Beinaglutide versus vehicle in obese mouse abdominal subcutaneous fat: metabolite changes (negative mode)

Mice made obese by 12 weeks of high-fat feeding were injected with beinaglutide or vehicle for 7 weeks while staying on the diet. Beinaglutide is a recombinant human GLP-1 receptor agonist that reduces food intake and body weight. Abdominal subcutaneous adipose tissue was surveyed by untargeted reverse-phase LC-MS in negative ion mode.

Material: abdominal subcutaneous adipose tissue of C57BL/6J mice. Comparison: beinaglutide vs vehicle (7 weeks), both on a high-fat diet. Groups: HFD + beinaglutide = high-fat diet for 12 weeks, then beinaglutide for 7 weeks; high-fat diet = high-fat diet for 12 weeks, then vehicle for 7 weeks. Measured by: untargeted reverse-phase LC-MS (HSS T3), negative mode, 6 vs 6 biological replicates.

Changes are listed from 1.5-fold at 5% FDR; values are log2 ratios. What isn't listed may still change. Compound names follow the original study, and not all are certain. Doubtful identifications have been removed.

Of 125 compounds tested, 11 were higher and 5 lower in “HFD + beinaglutide” than in “high-fat diet”.

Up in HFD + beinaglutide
HexCer 18:1;O2/16:0: +3.3; PC 16:1_22:6: +2.6; Docosapentaenoic acid: +2.2; PC 14:0_20:4: +2.1; Docosahexaenoic acid: +1.9; LPE O-18:0: +1.5; PC 18:2_22:6: +1.4; PC O-18:0_20:4: +1.0; LPE O-18:1: +1.0; PC 18:2_20:4: +0.9; PC 18:1_22:6: +0.9.

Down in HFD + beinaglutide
Isobutyrylglycine: -1.6; cis-Aconitic acid: -1.5; Hexanoylglycine: -1.5; Glycerophosphoethanolamine: -1.3; Pseudouridine: -0.7.

Free docosahexaenoic and docosapentaenoic acids and phosphatidylcholines carrying 22:6 or 20:4 chains rise with treatment, and a hexosylceramide with a 16:0 chain rises most; short-chain acylglycines, cis-aconitic acid and glycerophosphoethanolamine fall. Treated mice gain less weight and have smaller adipocytes, so these shifts may reflect reduced intake and fat mass rather than a direct effect of the drug on fat cells.